Thr-Leu

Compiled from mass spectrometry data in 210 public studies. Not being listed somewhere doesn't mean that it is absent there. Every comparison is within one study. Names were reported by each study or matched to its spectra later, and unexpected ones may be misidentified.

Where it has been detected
  feces (Mus musculus): 30 studies
  feces (Homo sapiens): 17 studies
  colon contents (Mus musculus): 9 studies
  liver (Mus musculus): 9 studies
  cecal contents (Mus musculus): 8 studies
  cecal contents (Gallus gallus): 5 studies
  saliva (Homo sapiens): 5 studies
  rumen fluid (Bos taurus): 3 studies
  cecal contents (Rattus norvegicus): 3 studies
  feces (Rattus norvegicus): 3 studies
  cultured cells (Bacillus siamensis): 2 studies
  root (Glycine max): 2 studies
  blood serum (Homo sapiens): 2 studies
  intestinal contents (Larimichthys crocea): 2 studies
  tumor-associated macrophages (Mus musculus): 2 studies
  blood serum (Mus musculus): 2 studies
  liver (Oncorhynchus mykiss): 2 studies
  rumen fluid (Ovis aries): 2 studies
  intestinal contents (Acrossocheilus fasciatus): 1 study
  cultured cells (Alexandrium pacificum): 1 study
  jejunal contents (Anas platyrhynchos): 1 study
  feces (Andrias davidianus): 1 study
  hindgut (Apis mellifera): 1 study
  abdomen (Apis mellifera): 1 study
  whole plant (Arabidopsis thaliana): 1 study
  leaf (Arrhenatherum elatius): 1 study
  mycelium (Aspergillus fumigatus): 1 study
  polyp (Aurelia coerulea): 1 study
  polyp (Aurelia coerulea with Bacillus paramycoides): 1 study
  leaf (Avena sativa): 1 study
  brain (Bombus terrestris): 1 study
  hemolymph (Bombus terrestris): 1 study
  whole organism (Bombyx mori): 1 study
  MDBK cells (Bos taurus): 1 study
  jejunal contents (Bos taurus): 1 study
  feces (Bos taurus): 1 study
  skeletal muscle (Capra hircus): 1 study
  rectal contents (Capra hircus): 1 study
  rumen fluid (Capra hircus): 1 study
  ovary (Capra hircus): 1 study
  uterus (Capra hircus): 1 study
  antler tip mesenchyme (Cervus nippon): 1 study
  seed (Chenopodium album): 1 study
  seed (Chenopodium formosanum): 1 study
  seed (Chenopodium quinoa): 1 study
  leaf (Chimonobambusa quadrangularis): 1 study
  cultured cells (Chlorella): 1 study
  cultured cells (Chlorella sp.): 1 study
  pistil (Clematis): 1 study
  intestine (Ctenopharyngodon idella): 1 study
  root (Cucurbita pepo): 1 study
  hindgut (Cyprinus carpio): 1 study
  hindgut (Cyprinus carpio with Aeromonas hydrophila): 1 study
  mycelium (Cytospora chrysosperma): 1 study
  larva (Danio rerio): 1 study
  intestine (Danio rerio): 1 study
  bulbil (Dioscorea polystachya): 1 study
  hepatopancreas (Eriocheir sinensis): 1 study
  cecum (Gallus gallus): 1 study
  jejunal contents (Gallus gallus): 1 study
  subcutaneous adipose tissue (Gallus gallus domesticus): 1 study
  leaf (Glycine max): 1 study
  seed (Glycine max): 1 study
  stem (Glycine max): 1 study
  cultured cells (Hannaella zeae): 1 study
  HONE-1 cells (Homo sapiens): 1 study
  T47D cells (Homo sapiens): 1 study
  NCI-H28 cells (Homo sapiens): 1 study
  vagina (Homo sapiens): 1 study
  blood plasma (Homo sapiens): 1 study
  HK-2 cells (Homo sapiens): 1 study
  colon (Homo sapiens): 1 study
  left atrial appendage (Homo sapiens): 1 study
  breast milk (Homo sapiens): 1 study
  activated T cells (Homo sapiens): 1 study
  colorectum (Homo sapiens): 1 study
  leaf (Kandelia obovata): 1 study
  cultured cells (Klebsiella pneumoniae): 1 study
  cultured cells (Komagataella phaffii): 1 study
  flower bud (Malus domestica): 1 study
  leaf (Medicago x varia): 1 study
  cultured cells (Microcystis aeruginosa): 1 study
  intestinal contents (Micropterus salmoides): 1 study
  duodenal contents (Mus musculus): 1 study
  jejunal contents (Mus musculus): 1 study
  ileal contents (Mus musculus): 1 study
  feces (Mus musculus with Romboutsia ilealis): 1 study
  femur (Mus musculus): 1 study
  feces (Mus musculus with Rhizopus microsporus): 1 study
  colon (Mus musculus): 1 study
  jejunum (Mus musculus): 1 study
  intestinal contents (Mus musculus): 1 study
  intestine (Mus musculus): 1 study
  colonic contents (Mus musculus): 1 study
  NIH-3T3 cells (Mus musculus): 1 study
  root (Nicotiana tabacum): 1 study
  cultured cells (Nostoc sp.): 1 study
  feces (Ovis aries): 1 study
  leaf (Plantago lanceolata): 1 study
  leaf (Populus deltoides): 1 study
  phloem (Populus deltoides): 1 study
  cultured cells (Proteus mirabilis): 1 study
  blood plasma (Rattus norvegicus): 1 study
  esophagus (Rattus norvegicus): 1 study
  liver (Rattus norvegicus): 1 study
  liver (Silurus meridionalis): 1 study
  intestinal contents (Siniperca chuatsi): 1 study
  cultured cells (Streptomyces coelicolor): 1 study
  biceps femoris muscle (Sus scrofa): 1 study
  feces (Sus scrofa): 1 study
  colon contents (Sus scrofa): 1 study
  placenta (Sus scrofa): 1 study
  longissimus dorsi muscle (Sus scrofa): 1 study
  feces (Trachemys scripta elegans): 1 study
  fruiting body (Tremella fuciformis): 1 study
  leaf (Trisetum flavescens): 1 study
  mycelium (Verticillium dahliae): 1 study
  cane (Vitis vinifera): 1 study
  fermented mung bean sour liquid (microbial community with Vigna radiata): 1 study
  compost (microbial community): 1 study
  forest soil (microbial community): 1 study
  cultured cells (microbial community): 1 study
  compost (microbial community with Agaricus bisporus): 1 study
  fermented vegetable (microbial community with Brassica napus with Allium chrysanthum): 1 study
  stinky tofu brine (microbial community with Glycine max): 1 study
  hindgut (microbial community with Bombus terrestris): 1 study

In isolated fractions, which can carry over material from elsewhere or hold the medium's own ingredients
  cultured cells, culture medium (Akkermansia muciniphila): 1 study
  cell suspension culture, soluble fraction (Arabidopsis thaliana): 1 study
  cultured cells, culture medium (Bacillus sp. HC-1): 1 study
  cultured cells, culture medium (Bacillus subtilis): 1 study
  cultured cells, culture medium (Enterococcus faecium): 1 study
  leaf, nanovesicles (Eruca vesicaria subsp. sativa): 1 study
  cultured cells, culture medium (Gordonia sp. HAEJ-1): 1 study
  cultured cells, culture medium (Lacticaseibacillus rhamnosus): 1 study
  cultured cells, outer membrane vesicles (Lactococcus lactis): 1 study
  leaf surface, surface exudates (Lactuca sativa with Escherichia coli): 1 study
  cultured cells, culture medium (Leucobacter sp. HA-1 with Bacillus sp. HC-1): 1 study
  cultured cells, culture medium (Leucobacter sp. HA-1 with Gordonia sp. HAEJ-1): 1 study
  cultured cells, culture medium (Myxococcus xanthus): 1 study
  cultured cells, culture medium (Rhizopus microsporus): 1 study
  cultured cells, culture medium (Saccharomyces cerevisiae): 1 study
  cultured cells, extracellular vesicles (Shewanella oneidensis): 1 study
  cultured cells, culture medium (Streptomyces sp. HU2014): 1 study
  cultured cells, culture medium (microbial community): 1 study
  gut microbiome culture, culture medium (microbial community): 1 study

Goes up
  human T cells expanded in culture from peripheral blood mononuclear cells after anti-CD3/CD28 activation | 10 mM lactic acid vs control medium (12 days) | 2.1× (n=4)
  caecal contents of juvenile BALB/c mice | LPS+OVA airway inflammation vs PBS control, females | 1.7× (n=5)
  colonies of Bacillus siamensis BT-9-1 grown on YM agar | saline-alkali stress (pH 8.5, 0.5% NaCl) vs normal medium | 2.3× (n=3)
  feces of male C57BL/6J mice | royal jelly vs no supplement, both on ethanol diet | 2.1× (n=6)
  feces of mice | high-fat diet vs control diet | 4.7× (n=3)
  mung bean sour liquid, a traditionally fermented food | 24 h vs 1 h of fermentation | 2.7× (n=6)
  intestine of C57BL/6 mice | LPS-induced sepsis vs untreated | 2.6× (n=7)
  mycelium of Cytospora chrysosperma strain CFCC 89981 grown 2 days in potato dextrose broth with sterilized poplar branches | CcPmk1 deletion vs wild type | 2.1× (n=5)
  Changsha stinky tofu fermentation brine | 45 days vs 0 days of fermentation | 12× (n=6)
  Changsha stinky tofu fermentation brine | 60 days vs 0 days of fermentation | 5.5× (n=6)

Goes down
  cecal contents of mice | intestinal Muc2 knockout vs wild type, both with cerulein-induced acute pancreatitis | 1.8× (n=5)
  caecal contents of male rats | chronic restraint stress vs no stress | 2.3× (n=6)
  brain heart infusion broth culture medium of Fusobacterium mortiferum ATCC 25557 | broth after Fusobacterium mortiferum growth vs uninoculated broth | 2.1× (n=4)
  human stool | post-cholecystectomy diarrhea vs healthy | 2.6× (n=17)
  feces of male C57BL/6J mice | cefaclor exposure vs no antibiotic | 1.8× (n=10)
  feces of mice | Hypsizygus marmoreus vs none, both on a high-fat diet | 3.7× (n=5)
  mung bean sour liquid, a traditionally fermented food | 6 h vs 1 h of fermentation | 1.6× (n=6)
  Huang Suan fermented vegetable made from young rapeseed pods and Allium chrysanthum | fermentation day 5 vs day 0 | 1.8× (n=3)
  Huang Suan fermented vegetable made from young rapeseed pods and Allium chrysanthum | fermentation day 10 vs day 0 | 1.6× (n=3)

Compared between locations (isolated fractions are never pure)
  Mus musculus | colonic vs duodenal contents, control mice | 11× lower (n=6)
  Medicago x varia | leaf vs fine root | 8.4× higher (n=20)